**Metabolites detected by reverse-phase LC-MS (negative mode) in mouse brown adipocytes before and after norepinephrine**

Differentiated brown adipocytes from an immortalized mouse preadipocyte line were stimulated with norepinephrine to induce thermogenic lipolysis, the breakdown of stored fat that fuels heat production through uncoupled respiration. Cold-methanol extracts were taken before stimulation and at times up to a day afterwards, and analysed by reverse-phase liquid chromatography with negative-mode high-resolution mass spectrometry. Compounds named across all time points are listed together.

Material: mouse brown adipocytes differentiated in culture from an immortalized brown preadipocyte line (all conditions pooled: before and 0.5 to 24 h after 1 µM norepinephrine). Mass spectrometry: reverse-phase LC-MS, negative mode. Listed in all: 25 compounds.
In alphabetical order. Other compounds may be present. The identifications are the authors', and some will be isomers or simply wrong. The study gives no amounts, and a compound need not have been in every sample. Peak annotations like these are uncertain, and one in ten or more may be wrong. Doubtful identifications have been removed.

- 2-Hydroxydecanoic acid
- 2-Oxoglutaric acid
- 3-Hydroxyglutaric acid
- 3-Methyl-2-oxovaleric acid
- Alanine
- Aspartic acid
- Citric acid
- Coenzyme A
- Cys-Gly
- Cytidine
- Fumaric acid
- GABA
- Glutamine
- Glycerol 3-phosphate
- Hypotaurine
- Inosine
- Isoleucine
- Phosphoenolpyruvic acid
- Phosphoethanolamine
- Sedoheptulose
- Serine
- Taurine
- Tryptophan
- UDP-N-acetylglucosamine
- Uric acid

TCA cycle intermediates (citrate, 2-oxoglutarate, fumarate) appear together with glycerol 3-phosphate, which links glycolysis to triglyceride synthesis and recycling in adipocytes. Coenzyme A, needed to activate fatty acids for oxidation, is also among the names.